# Metabolites detected in frontal lobe of SAMP8 mice (negative ion mode)

Frontal lobe tissue was analysed by untargeted reversed-phase LC-MS/MS in negative ion mode. The mice were from a study of SAMP8, a senescence-accelerated strain used as an Alzheimer's disease model, and samples from all experimental groups, including acupuncture-treated animals, were pooled.

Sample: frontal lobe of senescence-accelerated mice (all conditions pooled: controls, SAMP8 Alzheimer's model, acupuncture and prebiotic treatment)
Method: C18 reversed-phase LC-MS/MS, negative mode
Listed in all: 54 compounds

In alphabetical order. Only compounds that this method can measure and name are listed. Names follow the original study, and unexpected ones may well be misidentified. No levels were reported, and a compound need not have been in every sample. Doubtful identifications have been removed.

2-Phosphoglyceric acid; Aconitic acid; Adenine; Adrenic acid; Alanine; Arachidonic acid; Aspartic acid; cis-Aconitic acid; Citric acid; Docosahexaenoic acid.
Docosapentaenoic acid; FA 20:1; FA 20:2; FA 22:5; Glucose; Glucose 6-phosphate; Glyceric acid; Glycerophosphoglycerol; Glycine; Guanosine.
Homocarnosine; Hypoxanthine; IMP; Inosine; Lactic acid; Linoleic acid; LPA 18:0; LPE 18:0; LPE 20:4; LPE 22:4.
LPE P-18:1; LPI 16:0; LPI 18:0; LPI 18:1; LPI 20:4; LPS 18:0; LPS 18:1; LPS 22:6; Malic acid; Methionine.
N-Acetylalanine; N-Acetylaspartylglutamic acid; Palmitoleic acid; Phenylalanine; Phosphoenolpyruvic acid; Ribulose 5-phosphate; Sedoheptulose 7-phosphate; Serine; Stearic acid; Tryptophan.
Tyrosine; UDP-galactose; UDP-N-acetylglucosamine; Uridine.

The list has a clear neural character. It includes N-acetylaspartylglutamic acid, a neuropeptide abundant in brain, and homocarnosine, a brain-enriched dipeptide, along with the polyunsaturated fatty acids docosahexaenoic and adrenic acid. Intermediates of glycolysis, the pentose phosphate pathway and the citric acid cycle are also present.